## TG 44:4

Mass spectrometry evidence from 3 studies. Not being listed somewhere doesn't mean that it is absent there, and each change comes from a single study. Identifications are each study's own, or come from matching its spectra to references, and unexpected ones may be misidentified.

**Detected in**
cultured cells (Chaetoceros tenuissimus)	1 study
breast milk (Homo sapiens)	1 study
ocean water column (microbial community)	1 study